Metabolites in safflower rhizosphere soil after a soybean–safflower rotation at Chenghai, Yunnan

Safflower (Carthamus tinctorius) is an oilseed and medicinal crop. Soil clinging to the roots of flowering safflower was brushed off and pooled from fifteen plants per field plot, at a Chenghai site where safflower followed soybean. Methanol–water extracts were profiled by untargeted reverse-phase LC-MS in negative ion mode. Rhizosphere soil contains root exudates, root debris and microbial products as well as soil organic matter.

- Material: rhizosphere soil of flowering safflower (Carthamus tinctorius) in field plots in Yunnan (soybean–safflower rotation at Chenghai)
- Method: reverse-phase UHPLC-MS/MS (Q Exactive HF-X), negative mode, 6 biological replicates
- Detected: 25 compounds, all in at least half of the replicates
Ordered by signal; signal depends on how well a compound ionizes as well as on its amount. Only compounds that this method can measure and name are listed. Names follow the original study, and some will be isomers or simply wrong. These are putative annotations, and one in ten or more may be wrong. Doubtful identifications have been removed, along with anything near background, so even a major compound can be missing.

- 9,10-DiHOME
- Azelaic acid
- 3-Hydroxybenzoic acid
- 16-Hydroxyhexadecanoic acid
- Uridine
- Citric acid
- Inosine
- Guanosine
- 3-Hydroxydecanoic acid
- Allantoin
- Nicotinamide
- Fumaric acid
- LPE 16:1
- 10,16-Dihydroxyhexadecanoic acid
- Salicylic acid
- LPE 18:2
- Caffeic acid
- LPE 18:1
- Glucose
- Malic acid
- 2-Hydroxyglutaric acid
- Myristic acid
- LPE 16:0
- Rhamnose
- Glutamic acid

9,10-DiHOME, the diol of linoleic acid, and azelaic acid lead the list. The hydroxy fatty acids 16-hydroxyhexadecanoic and 10,16-dihydroxyhexadecanoic acid, typical building blocks of plant cutin and suberin, also appear. Nucleosides (uridine, inosine, guanosine), phenolic acids such as 3-hydroxybenzoic, salicylic and caffeic acid, and the organic acids citrate, fumarate and malate also appear, as do several lysophosphatidylethanolamines.